## Fatty acid composition of conditioned medium from mouse 3T3-derived cancer-associated adipocytes

Mouse 3T3-derived adipocytes were co-cultured with EO771 mouse breast cancer cells to make them cancer-associated adipocytes. The cancer cells were then removed, and the adipocytes were kept for two more days in low-glucose medium with 2% serum. Lipids from the collected medium were extracted and converted to fatty acid methyl esters, which were quantified by targeted GC-MS against standard curves. These are control Tet-system cells in which Zeb1 was not induced.

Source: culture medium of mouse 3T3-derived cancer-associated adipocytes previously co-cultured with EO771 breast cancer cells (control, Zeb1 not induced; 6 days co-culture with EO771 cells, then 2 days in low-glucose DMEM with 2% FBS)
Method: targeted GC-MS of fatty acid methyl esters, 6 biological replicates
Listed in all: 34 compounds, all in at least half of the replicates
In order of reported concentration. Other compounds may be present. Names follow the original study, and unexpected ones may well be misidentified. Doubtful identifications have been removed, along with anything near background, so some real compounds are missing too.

| rank | molecule |
| --- | --- |
| 1 | Methyl palmitate |
| 2 | Methyl stearate |
| 3 | Methyl oleate |
| 4 | Methyl linoleate |
| 5 | Methyl palmitoleate |
| 6 | Methyl dihomo-gamma-linolenate |
| 7 | Methyl arachidonate |
| 8 | Methyl linolenate |
| 9 | Methyl myristate |
| 10 | Methyl docosapentaenoate |
| 11 | Methyl erucate |
| 12 | Methyl docosahexaenoate |
| 13 | Methyl eicosapentaenoate |
| 14 | Methyl heptadecanoate |
| 15 | Methyl 10Z-heptadecenoate |
| 16 | Methyl nervonate |
| 17 | Methyl pentadecanoate |
| 18 | Methyl myristoleate |
| 19 | Methyl 13Z,16Z-docosadienoate |
| 20 | Methyl 11Z,14Z-eicosadienoate |
| 21 | Methyl arachidate |
| 22 | Methyl 11Z-eicosenoate |
| 23 | Methyl docosatetraenoate |
| 24 | Methyl 11Z,14Z,17Z-eicosatrienoate |
| 25 | Methyl elaidate |
| 26 | Methyl behenate |
| 27 | Methyl gamma-linolenate |
| 28 | Methyl tetracosanoate |
| 29 | Methyl dodecanoate |
| 30 | Methyl octanoate |
| 31 | Methyl heneicosanoate |
| 32 | Methyl tridecanoate |
| 33 | Methyl decanoate |
| 34 | Methyl tricosanoate |

Palmitate, stearate and oleate lead the profile, followed by linoleate and palmitoleate, the usual major fatty acids of mammalian lipids.